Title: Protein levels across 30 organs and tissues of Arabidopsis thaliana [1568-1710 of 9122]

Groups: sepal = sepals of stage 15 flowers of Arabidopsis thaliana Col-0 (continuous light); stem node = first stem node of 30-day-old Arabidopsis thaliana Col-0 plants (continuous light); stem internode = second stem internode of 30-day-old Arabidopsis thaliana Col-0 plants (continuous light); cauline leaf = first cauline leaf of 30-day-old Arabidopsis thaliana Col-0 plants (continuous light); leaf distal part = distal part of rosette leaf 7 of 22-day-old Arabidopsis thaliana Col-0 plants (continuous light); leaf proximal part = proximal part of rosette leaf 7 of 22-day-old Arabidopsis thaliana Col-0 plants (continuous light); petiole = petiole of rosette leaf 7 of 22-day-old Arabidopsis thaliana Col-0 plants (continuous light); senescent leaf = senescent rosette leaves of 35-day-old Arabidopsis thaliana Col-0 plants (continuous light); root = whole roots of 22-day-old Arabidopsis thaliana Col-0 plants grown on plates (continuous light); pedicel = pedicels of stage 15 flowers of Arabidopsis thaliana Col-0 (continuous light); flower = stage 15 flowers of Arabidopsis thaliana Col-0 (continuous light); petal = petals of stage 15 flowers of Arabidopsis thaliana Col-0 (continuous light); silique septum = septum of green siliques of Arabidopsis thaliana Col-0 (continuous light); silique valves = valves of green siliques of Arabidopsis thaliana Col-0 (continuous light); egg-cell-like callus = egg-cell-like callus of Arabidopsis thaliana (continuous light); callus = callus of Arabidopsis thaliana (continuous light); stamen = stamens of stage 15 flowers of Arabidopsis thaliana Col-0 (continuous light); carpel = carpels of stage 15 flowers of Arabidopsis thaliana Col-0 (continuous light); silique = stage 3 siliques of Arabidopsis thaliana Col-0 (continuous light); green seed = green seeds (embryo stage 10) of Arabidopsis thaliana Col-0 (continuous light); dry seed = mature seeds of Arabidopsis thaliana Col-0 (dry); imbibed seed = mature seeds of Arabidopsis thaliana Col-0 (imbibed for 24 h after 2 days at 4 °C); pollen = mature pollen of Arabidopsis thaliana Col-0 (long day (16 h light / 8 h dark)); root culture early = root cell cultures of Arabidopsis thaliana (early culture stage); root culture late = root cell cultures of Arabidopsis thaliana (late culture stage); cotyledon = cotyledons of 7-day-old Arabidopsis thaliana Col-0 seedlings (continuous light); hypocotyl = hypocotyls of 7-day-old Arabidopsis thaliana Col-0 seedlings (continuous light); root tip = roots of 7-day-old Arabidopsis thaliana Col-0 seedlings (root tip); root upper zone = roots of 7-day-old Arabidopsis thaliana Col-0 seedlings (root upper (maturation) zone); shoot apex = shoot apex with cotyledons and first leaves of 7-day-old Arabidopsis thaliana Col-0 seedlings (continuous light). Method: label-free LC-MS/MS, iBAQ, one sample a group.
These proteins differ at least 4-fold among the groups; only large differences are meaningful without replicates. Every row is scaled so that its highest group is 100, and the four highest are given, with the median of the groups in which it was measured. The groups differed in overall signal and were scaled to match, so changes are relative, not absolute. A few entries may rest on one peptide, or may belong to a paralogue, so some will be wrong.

Putative F-box protein At1g77880 (At1g77880) [Q9SH13]: pollen (100), stamen (8), carpel (1), silique valves (<1), median of 13 (<1); Probable cysteine protease RD21B (RD21B) [Q9FMH8]: pollen (100), root upper zone (73), stamen (69), root tip (60), median of 30 (32); Very-long-chain enoyl-CoA reductase (ECR) [Q9M2U2]: pedicel (100), green seed (83), imbibed seed (55), petal (48), median of 30 (25); Serine carboxypeptidase-like 48 (SCPL48) [Q56WF8]: silique septum (100), petal (93), silique valves (87), green seed (63), median of 30 (6); Thiosulfate/3-mercaptopyruvate sulfurtransferase 1, mitochondrial (STR1) [O64530]: imbibed seed (100), pollen (77), dry seed (74), senescent leaf (60), median of 30 (34); Ras-related protein RABB1c (RABB1C) [P92963]: leaf proximal part (100), silique valves (94), cauline leaf (84), silique septum (76), median of 30 (45); Prolyl endopeptidase (At1g50380) [AT1G50380]: imbibed seed (100), pollen (84), dry seed (73), green seed (30), median of 30 (13); Acetyl-coenzyme A carboxylase carboxyl transferase subunit beta, chloroplastic (accD) [P56765]: green seed (100), cotyledon (66), leaf distal part (57), shoot apex (56), median of 30 (30); AT5G46950: green seed (100), imbibed seed (22), dry seed (16), silique septum (8), median of 25 (1); Putative elongation factor TypA-like SVR3, chloroplastic (SVR3) [F4K410]: cotyledon (100), leaf distal part (73), shoot apex (59), leaf proximal part (49), median of 30 (4); Rac-like GTP-binding protein ARAC6 (ARAC6) [Q9SBJ6]: pollen (100), stamen (34), flower (10), petal (10), median of 28 (3); T-complex protein 1 subunit zeta 2 (CCT6B) [Q8L7N0]: pollen (100), egg-cell-like callus (65), root (64), root tip (63), median of 30 (35); Uncharacterized protein At1g16730 (At1g16730) [AT1G16730]: dry seed (100), imbibed seed (48), green seed (3), sepal (2), median of 25 (<1); AT4G16450: pollen (100), imbibed seed (81), silique septum (76), senescent leaf (70), median of 30 (51); (thale cress) hypothetical protein (At1g01170) [AT1G01170]: leaf proximal part (100), dry seed (94), silique septum (91), cauline leaf (66), median of 28 (26); Ras-related protein RABG3f (RABG3F) [Q9LS94]: dry seed (100), senescent leaf (77), imbibed seed (73), silique valves (65), median of 30 (42); UDP-glucuronic acid decarboxylase 5 (UXS5) [Q9SN95]: pollen (100), stamen (16), stem node (13), stem internode (12), median of 30 (4); Expansin-like A1 (EXLA1) [Q9LZT4]: callus (100), imbibed seed (96), egg-cell-like callus (96), green seed (83), median of 30 (13); Agenet domain-containing protein (At5g52070) [AT5G52070]: cotyledon (100), leaf distal part (25), leaf proximal part (18), hypocotyl (8), median of 26 (<1); Uncharacterized protein At5g51950 (At5g51950) [AT5G51950]: stamen (100), pollen (72), green seed (42), pedicel (24), median of 28 (1); Alpha-galactosidase 1 (AGAL1) [Q9FT97]: senescent leaf (100), silique septum (85), dry seed (83), cauline leaf (64), median of 30 (23); Tropinone reductase homolog At2g29300 (At2g29300) [Q42182]: imbibed seed (100), dry seed (93), senescent leaf (8), cotyledon (7), median of 27 (4); Proline-tRNA ligase (DUF1680) (At5g12950) [AT5G12950]: green seed (100), silique septum (83), dry seed (77), imbibed seed (68), median of 30 (19); Pectin lyase-like superfamily protein (At3g16850) [AT3G16850]: silique valves (100), senescent leaf (77), petiole (40), stem internode (39), median of 30 (14); Chloroplastic ATP-dependent Clp protease proteolytic subunit 1 (clpP1) [P56772]: cotyledon (100), leaf distal part (94), leaf proximal part (76), petiole (70), median of 30 (16); Dehydrin ERD10 (ERD10) [P42759]: stamen (100), sepal (91), petal (60), stem internode (53), median of 30 (22).
Probable sarcosine oxidase (At2g24580) [Q9SJA7]: green seed (100), imbibed seed (96), dry seed (76), stamen (30), median of 30 (9); CDGSH iron-sulfur domain-containing protein NEET (NEET) [Q9FLI7]: silique valves (100), pedicel (76), silique septum (69), sepal (68), median of 25 (9); Chorismate synthase, chloroplastic (EMB1144) [P57720]: stem node (100), stem internode (79), silique septum (68), root upper zone (67), median of 30 (41); Heterogeneous nuclear ribonucleoprotein Q (LIF2) [Q9ASP6]: dry seed (100), root culture early (14), root culture late (14), callus (12), median of 30 (6); Glucosidase 2 subunit beta (PSL4) [Q9FM96]: pollen (100), stamen (28), root tip (23), root upper zone (21), median of 30 (14); Patellin-2 (PATL2) [Q56ZI2]: stem internode (100), stem node (91), root tip (70), cotyledon (70), median of 30 (25); Berberine bridge enzyme-like 19 (At4g20830) [Q9SVG4]: egg-cell-like callus (100), callus (99), senescent leaf (94), silique valves (68), median of 30 (17); Peptide methionine sulfoxide reductase B2, chloroplastic (MSRB2) [Q9C5C8]: cotyledon (100), leaf proximal part (92), senescent leaf (78), cauline leaf (56), median of 30 (22); UDP-sulfoquinovose synthase, chloroplastic (SQD1) [O48917]: egg-cell-like callus (100), cotyledon (94), leaf distal part (55), shoot apex (54), median of 30 (13); GDSL esterase/lipase At2g03980 (At2g03980) [Q9SIF5]: senescent leaf (100), silique septum (40), cauline leaf (29), hypocotyl (21), median of 30 (8); (thale cress) hypothetical protein (At4g31830) [AT4G31830]: imbibed seed (100), dry seed (54), green seed (8), hypocotyl (<1), median of 13 (<1); Photosynthetic NDH subunit of subcomplex B 2, chloroplastic (PNSB2) [Q94AQ8]: cotyledon (100), cauline leaf (90), leaf distal part (58), leaf proximal part (57), median of 29 (6); Lactoylglutathione lyase (At1g08110) [Q8H0V3]: imbibed seed (100), senescent leaf (77), dry seed (74), cauline leaf (65), median of 30 (45); Vacuolar-processing enzyme gamma-isozyme (At4g32940) [Q39119]: senescent leaf (100), silique valves (60), sepal (45), petal (38), median of 30 (6); Glutamate synthase 1 [NADH], chloroplastic (GLT1) [Q9LV03]: pollen (100), root upper zone (69), hypocotyl (63), root culture early (63), median of 30 (26); RIC7 [AT4G28560]: leaf distal part (100), leaf proximal part (50), cauline leaf (49), cotyledon (35), median of 25 (2); Rho GDP-dissociation inhibitor 1 (At1g62450) [AT1G62450]: pollen (100), stamen (14), flower (3), petal (2), median of 19 (<1); Serine carboxypeptidase-like 25 (SCPL25) [Q8L9Y0]: petal (100), stamen (38), silique valves (27), sepal (25), median of 30 (8); Photosynthetic NDH subunit of lumenal location 4, chloroplastic (PNSL4) [Q9SCY3]: cotyledon (100), cauline leaf (84), leaf proximal part (56), leaf distal part (52), median of 29 (6); AT3G07720: silique valves (100), sepal (64), silique septum (62), cauline leaf (42), median of 30 (21); Ran-binding protein 1 homolog a (RANBP1A) [Q9LMK7]: stem internode (100), pollen (92), petiole (68), stem node (65), median of 30 (38); MD-2-related lipid-recognition domain-containing protein (At5g23830) [AT5G23830]: root upper zone (100), root (91), root tip (63), callus (21), median of 27 (<1); 4-alpha-glucanotransferase DPE2 (DPE2) [Q8RXD9]: cotyledon (100), silique valves (86), leaf proximal part (62), senescent leaf (59), median of 30 (30); Fe2OG dioxygenase domain-containing protein (At3g19010) [AT3G19010]: dry seed (100), senescent leaf (49), pollen (39), cauline leaf (20), median of 29 (9); Ferredoxin--NADP reductase, root isozyme 2, chloroplastic (RFNR2) [Q9S9P8]: root (100), root upper zone (99), root tip (59), root culture late (38), median of 30 (10); Large ribosomal subunit protein eL37x (RPL37C) [Q8LEM8]: root upper zone (100), root culture early (90), leaf distal part (90), leaf proximal part (83), median of 30 (44).
At2g27680/F15K20.22 (At2g27680) [AT2G27680]: cotyledon (100), cauline leaf (93), leaf proximal part (77), leaf distal part (75), median of 30 (16); Protein TIC 40, chloroplastic (TIC40) [Q9FMD5]: cotyledon (100), shoot apex (66), leaf distal part (63), leaf proximal part (46), median of 30 (16); Probable calcium-binding protein CML26 (CML26) [Q9C9U8]: pollen (100), stamen (18), silique septum (6), flower (4), median of 29 (<1); UDP-glycosyltransferase 87A1 (UGT87A1) [O64732]: leaf proximal part (100), cotyledon (69), shoot apex (58), cauline leaf (41), median of 28 (6); Beta-galactosidase 1 (BGAL1) [Q9SCW1]: silique valves (100), cauline leaf (41), silique septum (39), stem internode (32), median of 30 (8); Protoporphyrinogen oxidase 1, chloroplastic (PPOX1) [P55826]: cotyledon (100), leaf proximal part (97), shoot apex (77), leaf distal part (69), median of 30 (12); Uncharacterized protein At1g15270 (At1g15270) [AT1G15270]: pollen (100), silique (78), root upper zone (66), stem internode (63), median of 29 (14); Inositol-tetrakisphosphate 1-kinase 1 (ITPK1) [Q9SBA5]: pollen (100), dry seed (23), stamen (22), root culture early (20), median of 30 (13); Plant intracellular Ras-group-related LRR protein 9 (PIRL9) [Q8VYG9]: pollen (100), root tip (26), stamen (23), root culture early (21), median of 30 (8); At5g02050 (At5g02050) [AT5G02050]: root culture early (100), callus (69), root culture late (60), root tip (31), median of 30 (12); Cytochrome b561 and DOMON domain-containing protein At3g25290 (At3g25290) [Q9LSE7]: silique septum (100), stamen (55), green seed (51), stem node (46), median of 30 (12); Histone deacetylase HDT3 (HDT3) [Q9LZR5]: root culture late (100), root culture early (99), callus (87), egg-cell-like callus (80), median of 30 (27); NADH dehydrogenase [ubiquinone] 1 alpha subcomplex subunit 13-B (At2g33220) [O49313]: pollen (100), dry seed (70), stamen (33), silique septum (29), median of 30 (16); Probable cysteine protease RD21C (RD21C) [Q9LT78]: stamen (100), root (23), root upper zone (20), root tip (18), median of 30 (<1); Probable glutathione peroxidase 2 (GPX2) [O04922]: silique septum (100), silique valves (91), cotyledon (57), sepal (54), median of 30 (30); Non-specific lipid transfer protein GPI-anchored 21 (LTPG21) [Q1G2Y5]: green seed (100), dry seed (54), imbibed seed (44), carpel (6), median of 15 (1); ATP sulfurylase 4, chloroplastic (APS4) [Q9S7D8]: silique septum (100), root culture late (73), stem internode (67), hypocotyl (67), median of 30 (34); Ubiquitin carboxyl-terminal hydrolase 6 (UBP6) [Q949Y0]: root culture early (100), root culture late (73), imbibed seed (46), dry seed (46), median of 30 (20); Short-chain dehydrogenase/reductase (At5g51030) [AT5G51030]: pollen (100), stamen (16), egg-cell-like callus (7), silique septum (3), median of 22 (<1); Eukaryotic translation initiation factor 3 subunit A (TIF3A1) [Q9LD55]: pollen (100), dry seed (60), egg-cell-like callus (58), imbibed seed (51), median of 30 (28); TBCC domain-containing protein 1 (At3g57890) [AT3G57890]: pollen (100), imbibed seed (44), dry seed (39), egg-cell-like callus (31), median of 30 (23); Rhodanese-like domain-containing protein 11, chloroplastic (STR11) [Q0WWT7]: cauline leaf (100), cotyledon (62), shoot apex (52), leaf proximal part (48), median of 30 (11); Large ribosomal subunit protein uL13c (RPL13) [Q9SYL9]: pedicel (100), cotyledon (88), leaf distal part (80), shoot apex (68), median of 30 (17); Omega-hydroxypalmitate O-feruloyl transferase (HHT1) [Q94CD1]: green seed (100), root upper zone (25), root (24), root tip (22), median of 30 (<1); GDSL esterase/lipase At2g19010 (At2g19010) [O65921]: pollen (100), stamen (15), flower (1), cotyledon (1), median of 19 (<1); Aldehyde dehydrogenase family 2 member C4 (ALDH2C4) [Q56YU0]: cotyledon (100), root upper zone (93), senescent leaf (82), leaf distal part (79), median of 30 (17).
Probable mitochondrial-processing peptidase subunit alpha-2, chloroplastic/mitochondrial (MPPalpha2) [O04308]: pollen (100), stamen (34), root tip (22), imbibed seed (21), median of 30 (13); Putative indole-3-acetic acid-amido synthetase GH3.9 (GH3.9) [O82243]: green seed (100), silique septum (8), stamen (3), stem internode (2), median of 30 (<1); Leucine-rich repeat-containing N-terminal plant-type domain-containing protein (At5g12940) [AT5G12940]: pedicel (100), pollen (62), root (51), root tip (44), median of 30 (8); Argininosuccinate lyase, chloroplastic (At5g10920) [Q9LEU8]: root culture late (100), root culture early (77), callus (44), cauline leaf (43), median of 30 (25); Methionine S-methyltransferase (MMT1) [Q9LTB2]: pollen (100), stamen (38), root upper zone (33), senescent leaf (27), median of 30 (23); Fasciclin-like arabinogalactan protein 9 (FLA9) [Q9ZWA8]: cotyledon (100), stem internode (65), petiole (55), hypocotyl (39), median of 30 (10); PGR5-like protein 1A, chloroplastic (PGRL1A) [Q8H112]: leaf proximal part (100), leaf distal part (48), petiole (30), silique valves (26), median of 30 (3); Peptidyl-prolyl cis-trans isomerase FKBP16-4, chloroplastic (FKBP16-4) [Q9SR70]: cotyledon (100), cauline leaf (97), leaf distal part (76), silique valves (68), median of 30 (6); Small ribosomal subunit protein uS2c (rps2) [P56797]: leaf proximal part (100), leaf distal part (92), cotyledon (75), shoot apex (74), median of 29 (4); Beta-fructofuranosidase, insoluble isoenzyme CWINV4 (CWINV4) [Q8W413]: stamen (100), pollen (60), flower (45), silique septum (43), median of 28 (<1); Sucrose synthase 4 (SUS4) [Q9LXL5]: callus (100), root culture late (54), silique septum (41), egg-cell-like callus (33), median of 30 (<1); AT5G03880: cotyledon (100), cauline leaf (62), leaf proximal part (54), leaf distal part (47), median of 30 (8); Small ribosomal subunit protein uS9c (RPS9) [Q9XJ27]: leaf distal part (100), cotyledon (96), shoot apex (89), pedicel (87), median of 29 (14); Formin-like protein 8 (FH8) [O04532]: dry seed (100), imbibed seed (96), green seed (24), silique valves (<1), median of 24 (<1); Villin-2 (VLN2) [O81644]: pollen (100), stamen (64), stem internode (63), petal (50), median of 30 (22); T10F20.8 protein (At1g18070) [AT1G18070]: pollen (100), root culture early (57), imbibed seed (53), dry seed (51), median of 30 (30); Ankyrin repeat domain-containing protein 2B (AKR2B) [Q29Q26]: cotyledon (100), leaf distal part (85), petiole (82), silique (78), median of 30 (49); AT5G16550: dry seed (100), imbibed seed (68), silique septum (28), silique valves (18), median of 30 (6); Delta-aminolevulinic acid dehydratase 1, chloroplastic (HEMB1) [Q9SFH9]: cotyledon (100), shoot apex (84), leaf distal part (79), leaf proximal part (76), median of 30 (12); Aldo/keto reducatase family protein (At1g04420) [AT1G04420]: cauline leaf (100), cotyledon (80), leaf proximal part (65), senescent leaf (57), median of 30 (7); Uncharacterized protein At3g62530 (At3g62530) [AT3G62530]: leaf distal part (100), cotyledon (97), shoot apex (96), petiole (58), median of 30 (21); Serine carboxypeptidase-like 35 (SCPL35) [Q9LEY1]: green seed (100), silique septum (74), silique valves (68), senescent leaf (52), median of 30 (16); 3-ketoacyl-CoA synthase 6 (CUT1) [Q9XF43]: pedicel (100), petal (63), sepal (34), cotyledon (32), median of 30 (19); Defensin-like protein 197 (ATTI6) [O22869]: pedicel (100), stamen (63), petal (60), carpel (60), median of 24 (22); (thale cress) hypothetical protein (At5g44720) [AT5G44720]: imbibed seed (100), green seed (88), dry seed (60), silique septum (52), median of 30 (20); Very-long-chain 3-oxoacyl-CoA reductase 1 (KCR1) [Q8L9C4]: green seed (100), pedicel (96), imbibed seed (82), dry seed (60), median of 30 (32).
26S proteasome regulatory subunit 10B homolog A (RPT4A) [Q9SEI3]: egg-cell-like callus (100), dry seed (86), pollen (86), root culture late (67), median of 30 (38); Calcium-transporting ATPase 9, plasma membrane-type (ACA9) [Q9LU41]: pollen (100), stamen (27), flower (4), petal (3), median of 30 (<1); Plant/protein (At3g61870) [AT3G61870]: silique valves (100), cotyledon (88), leaf proximal part (76), leaf distal part (73), median of 27 (16); (thale cress) hypothetical protein (At3g48140) [AT3G48140]: cotyledon (100), leaf distal part (92), petiole (85), senescent leaf (78), median of 30 (52); NADH dehydrogenase [ubiquinone] 1 beta subcomplex subunit 7 (At2g02050) [Q9SKC9]: dry seed (100), pollen (83), silique septum (75), stamen (45), median of 30 (12); Gibberellin-regulated protein 4 (GASA4) [P46690]: pedicel (100), petal (37), silique (31), stamen (29), median of 29 (3); Alpha-glucan phosphorylase 1 (PHS1) [Q9LIB2]: cotyledon (100), leaf proximal part (72), leaf distal part (71), cauline leaf (67), median of 30 (26); Ferredoxin C 1, chloroplastic (FDC1) [O23344]: cotyledon (100), shoot apex (61), leaf distal part (53), leaf proximal part (39), median of 28 (4); AT3g28220/T19D11_3 (At3g28220) [AT3G28220]: senescent leaf (100), stamen (93), sepal (78), flower (29), median of 30 (4); ABC transporter I family member 6, chloroplastic (ABCI6) [Q9CAF5]: cotyledon (100), shoot apex (53), leaf proximal part (51), leaf distal part (50), median of 30 (12); Early nodulin-like protein 14 (ENODL14) [Q9SK27]: imbibed seed (100), dry seed (98), green seed (98), carpel (86), median of 30 (48); NADP-dependent alkenal double bond reductase P2 (P2) [Q39173]: imbibed seed (100), dry seed (64), cotyledon (42), root culture late (41), median of 30 (16); Probable calcium-binding protein CML50 (CML50) [Q9FYE4]: imbibed seed (100), dry seed (35), stem node (13), stem internode (12), median of 30 (4); Uridine 5'-monophosphate synthase (PYRE-F) [Q42586]: root culture early (100), pollen (87), imbibed seed (85), cotyledon (76), median of 30 (41); Bifunctional aspartokinase/homoserine dehydrogenase 1, chloroplastic (AKHSDH1) [Q9SA18]: silique septum (100), hypocotyl (37), cotyledon (33), petiole (31), median of 30 (16); (thale cress) hypothetical protein (At5g19140) [AT5G19140]: cauline leaf (100), stem node (98), stem internode (90), senescent leaf (87), median of 30 (33); Alkaline-phosphatase-like family protein (At4g29680) [AT4G29680]: silique septum (100), imbibed seed (100), silique valves (97), dry seed (84), median of 30 (33); At1g12070 (At1g12070) [AT1G12070]: pollen (100), stamen (19), flower (4), petal (2), median of 23 (<1); Plastidal glycolate/glycerate translocator 1, chloroplastic (PLGG1) [Q9FVQ4]: leaf proximal part (100), cotyledon (62), cauline leaf (46), silique septum (42), median of 28 (4); ABC transporter G family member 36 (ABCG36) [Q9XIE2]: senescent leaf (100), cauline leaf (93), leaf proximal part (89), leaf distal part (71), median of 30 (17); Expressed protein (At2g23120) [AT2G23120]: imbibed seed (100), green seed (65), dry seed (59), stem internode (16), median of 28 (2); NAD(P)H-quinone oxidoreductase subunit H, chloroplastic (ndhH) [P56753]: cotyledon (100), cauline leaf (77), leaf proximal part (60), leaf distal part (51), median of 30 (2); Isocitrate dehydrogenase [NAD] regulatory subunit 3, mitochondrial (IDH3) [O81796]: pollen (100), stamen (23), flower (5), root culture early (3), median of 21 (<1); Clathrin light chain 3 (At3g51890) [F4J5M9]: dry seed (100), imbibed seed (73), green seed (40), senescent leaf (33), median of 30 (6); Photosynthetic NDH subunit of subcomplex B 1, chloroplastic (PNSB1) [Q9S9N6]: cotyledon (100), cauline leaf (84), leaf proximal part (75), leaf distal part (63), median of 29 (4); Anaerobic nitrite reductase AHB1 (AHB1) [O24520]: callus (100), root culture late (44), root culture early (36), egg-cell-like callus (34), median of 28 (<1).
NAD(P)-linked oxidoreductase superfamily protein (At2g21250) [AT2G21250]: senescent leaf (100), petiole (91), cotyledon (88), pollen (77), median of 30 (50); Protein RETICULATA-RELATED 4, chloroplastic (RER4) [Q94CJ5]: sepal (100), cotyledon (95), silique valves (92), root culture late (70), median of 30 (35); Tubulin beta-5 chain (TUBB5) [P29513]: stem node (100), petal (95), hypocotyl (88), cotyledon (87), median of 30 (43); (thale cress) hypothetical protein (At5g13350) [AT5G13350]: pollen (100), stamen (17), flower (5), petal (2), median of 26 (<1); Peroxisomal 2,4-dienoyl-CoA reductase [(3E)-enoyl-CoA-producing] (At3g12800) [Q9LTV6]: silique valves (100), pollen (99), imbibed seed (97), silique septum (94), median of 30 (28); Probable cytosolic oligopeptidase A (CYOP) [Q949P2]: pollen (100), root culture late (74), root culture early (73), dry seed (62), median of 30 (36); Aquaporin PIP2-3 (PIP2-3) [P30302]: silique septum (100), sepal (38), silique valves (34), stem internode (22), median of 30 (7); Uroporphyrinogen decarboxylase 1, chloroplastic (HEME1) [Q93ZB6]: cotyledon (100), leaf distal part (88), leaf proximal part (77), shoot apex (73), median of 30 (7); Protein TRACHEARY ELEMENT DIFFERENTIATION-RELATED 6 (TED6) [Q8LBX7]: stem node (100), stem internode (87), silique septum (56), sepal (16), median of 27 (6); Lipoyl-binding domain-containing protein (At3g56130) [AT3G56130]: green seed (100), petal (40), root tip (35), petiole (33), median of 30 (25); Uncharacterized protein At4g19880 (At4g19880) [AT4G19880]: root culture late (100), hypocotyl (46), root upper zone (45), root (44), median of 30 (10); Uncharacterized protein At1g62240 (At1g62240) [AT1G62240]: green seed (100), dry seed (47), imbibed seed (27), root (1), median of 9 (<1); BTB/POZ domain protein (At3g19920) [AT3G19920]: dry seed (100), imbibed seed (85), green seed (4), root (2), median of 28 (<1).